Title: PC 14:0_18:3

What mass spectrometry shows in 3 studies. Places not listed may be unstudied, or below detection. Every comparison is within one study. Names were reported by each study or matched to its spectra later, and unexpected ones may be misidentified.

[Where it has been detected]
  blood plasma (Homo sapiens) | 1 study
  milk (Mus musculus) | 1 study

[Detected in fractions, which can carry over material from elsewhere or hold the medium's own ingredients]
  flight muscle, mitochondria (Drosophila melanogaster) | 1 study